Title: 4,5-Dicaffeoylquinic acid

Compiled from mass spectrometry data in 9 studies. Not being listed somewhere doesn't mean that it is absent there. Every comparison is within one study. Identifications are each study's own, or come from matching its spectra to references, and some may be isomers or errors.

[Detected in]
- leaf (Achillea millefolium): 1 study
- leaf (Aldama arenaria): 1 study
- leaf (Aldama robusta): 1 study
- leaf (Anteremanthus hatschbachii): 1 study
- leaf (Arnica montana): 1 study
- leaf (Baccharis albilanosa): 1 study
- leaf (Blanchetia heterotricha): 1 study
- leaf (Chronopappus bifrons): 1 study
- leaf (Chuquiraga spinosa): 1 study
- leaf (Cynara scolymus): 1 study
- leaf (Espeletia spp.): 1 study
- leaf (Galium mollugo): 1 study
- leaf (Gymnanthemum amygdalinum): 1 study
- leaf (Heterocoma gracilis): 1 study
- leaf (Knautia arvensis): 1 study
- fine root (Knautia arvensis): 1 study
- fine root (Lotus corniculatus): 1 study
- leaf (Lychnophora salicifolia): 1 study
- leaf (Lychnophora santosii): 1 study
- leaf (Nicotiana benthamiana): 1 study
- leaf (Nicotiana tabacum with Bacillus velezensis): 1 study
- flower (Oldenlandia corymbosa): 1 study
- fruit (Oldenlandia corymbosa): 1 study
- leaf (Oldenlandia corymbosa): 1 study
- flower (Oldenlandia diffusa): 1 study
- fruit (Oldenlandia diffusa): 1 study
- fine root (Ranunculus acris): 1 study
- fruit (Solanum lycopersicum): 1 study
- leaf (Solanum tuberosum): 1 study
- leaf (Taraxacum officinale): 1 study
- fine root (Taraxacum officinale): 1 study
- leaf (Vernonanthura beyrichii): 1 study
- leaf (Vernonanthura phosphorica): 1 study
- stem (Vitex negundo): 1 study
- leaf (Vitex negundo): 1 study

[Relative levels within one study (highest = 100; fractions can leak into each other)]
- Vitex negundo: stem 100, leaf 6, flower 2

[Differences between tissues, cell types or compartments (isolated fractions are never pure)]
- flower vs leaf — Oldenlandia corymbosa — 3.3x lower (n=6)
- flower vs leaf — Oldenlandia diffusa — quantified only in O. diffusa flower (n=6)
- flower vs stem — Vitex negundo — 42x lower (n=3)
- flower vs leaf — Vitex negundo — 2x lower (n=3)
- fruit vs flower — Oldenlandia corymbosa — 4.7x higher (n=6)
- fruit vs flower — Oldenlandia diffusa — 3.4x lower (n=6)
- leaf vs root — Oldenlandia corymbosa — 16x higher (n=6)
- leaf vs fine root — Galium mollugo — 20x higher (n=17)
- leaf vs fine root — Lotus corniculatus — 44x lower (n=22)
- stem vs leaf — Vitex negundo — 18x higher (n=3)